**LPE 16:2**

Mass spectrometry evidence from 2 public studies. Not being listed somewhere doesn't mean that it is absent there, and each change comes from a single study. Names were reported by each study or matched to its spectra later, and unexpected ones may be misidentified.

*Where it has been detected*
root (Brassica rapa): 1 study
cultured cells (Raphidocelis subcapitata): 1 study

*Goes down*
sertraline 784 µg/L (24 h) vs DMSO solvent control — cultured cells of the green microalga Raphidocelis subcapitata — 2.4× (n=5)